PG 18:2_22:6

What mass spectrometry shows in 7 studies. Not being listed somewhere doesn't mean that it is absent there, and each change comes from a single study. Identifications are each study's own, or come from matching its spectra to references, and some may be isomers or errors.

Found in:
- heart (Mus musculus)	2 studies
- liver (Mus musculus)	2 studies
- colon (Macaca fascicularis)	1 study
- blood serum (Mus musculus)	1 study

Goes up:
- resected lung tissue from patients with early-stage lung adenocarcinoma | early-stage lung adenocarcinoma tumour vs paired normal adjacent tissue | 1.5x (n=65)